Title: Metabolite changes between 7 and 14 days after flowering in developing grains of japonica rice cv. Nipponbare, negative-ion LC-MS

Grains of the japonica reference cultivar Nipponbare were harvested from field-grown plants at 7 and 14 days after flowering, spanning the transition into active grain filling. Freeze-dried, powdered grains were extracted with aqueous methanol and profiled by reverse-phase UHPLC-QTOF mass spectrometry in negative ion mode.

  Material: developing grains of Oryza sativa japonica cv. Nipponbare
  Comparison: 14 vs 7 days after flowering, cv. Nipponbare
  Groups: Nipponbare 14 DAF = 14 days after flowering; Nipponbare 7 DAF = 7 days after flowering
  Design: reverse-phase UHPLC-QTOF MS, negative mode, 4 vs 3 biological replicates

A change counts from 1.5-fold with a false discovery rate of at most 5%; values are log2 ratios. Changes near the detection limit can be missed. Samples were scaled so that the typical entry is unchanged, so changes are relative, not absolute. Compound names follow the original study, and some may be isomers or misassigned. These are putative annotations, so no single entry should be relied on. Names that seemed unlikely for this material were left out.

Of 61 compounds tested, 5 were higher and 16 lower in “Nipponbare 14 DAF” than in “Nipponbare 7 DAF”.

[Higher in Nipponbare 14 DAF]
metabolite	log2 fold change	q
Luteolin 7-glucoside	+2.3	0.02
Tricin 7-neohesperidoside	+1.9	2e-06
Tricin 7-O-(6''-sinapoyl)glucoside	+1.3	7e-05
Glutamine	+1.2	1e-05
9-HOTrE (tentative)	+0.7	5e-05

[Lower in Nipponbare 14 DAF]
name	log2 fold change	q
Ferulic acid	-2.0	2e-05
9-HOTrE	-2.0	2e-05
Malic acid	-2.0	2e-05
4-Hydroxycinnamic acid	-1.8	2e-05
Tyrosine	-1.6	0.0001
Quinic acid	-1.5	5e-05
Isocitric acid	-1.5	0.02
Aspartic acid	-1.4	7e-05
Glycerol 2-phosphate	-1.2	4e-05
Citric acid	-1.2	0.0002
3-O-Feruloylquinic acid	-1.1	0.0002
Salicylic acid 2-O-glucoside	-1.1	0.0002
Succinic acid	-1.0	7e-05
Gentisic acid	-0.7	0.0006
Protocatechuic acid O-hexoside	-0.6	0.005
1-O-Sinapoyl-beta-D-glucose	-0.6	0.004

Tricarboxylic acid cycle intermediates decline by 14 days, including malate, citrate, isocitrate and succinate, as do aspartate and tyrosine and free hydroxycinnamic acids such as ferulic and 4-hydroxycinnamic acid. Against this trend, luteolin 7-glucoside and tricin glycosides, including tricin 7-neohesperidoside and tricin 7-O-(6''-sinapoyl)glucoside, increase, and glutamine also rises. Some of the general fall in soluble metabolites may reflect dilution by accumulating starch.